Title: Small-molecule constituents of monocled cobra (Naja kaouthia) venom

The monocled cobra is an Asian elapid whose adults feed mostly on small mammals. Its venom was deproteinated by centrifugal ultrafiltration. The remaining metabolites and peptides were surveyed by hydrophilic-interaction LC-MS with alternating positive and negative ionization. Citrate in venoms is thought to chelate divalent cations, which keeps calcium-dependent venom enzymes inactive while the venom is stored in the gland.

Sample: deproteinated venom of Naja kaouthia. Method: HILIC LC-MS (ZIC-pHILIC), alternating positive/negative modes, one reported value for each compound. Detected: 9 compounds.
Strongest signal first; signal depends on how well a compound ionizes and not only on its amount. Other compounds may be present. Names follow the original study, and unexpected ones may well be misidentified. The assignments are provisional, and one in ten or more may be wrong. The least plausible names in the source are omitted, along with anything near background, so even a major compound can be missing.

1. Citric acid
2. 4-Guanidinobutanoic acid
3. 2-Oxoarginine
4. Proline
5. Guanosine
6. Creatine
7. Guanine
8. Choline
9. Imidazoleacetic acid

Citric acid gives the strongest signal here, followed by 4-guanidinobutanoic acid and 2-oxoarginine. Purines, creatine, choline and imidazoleacetic acid, a GABA-like histidine metabolite, are also present.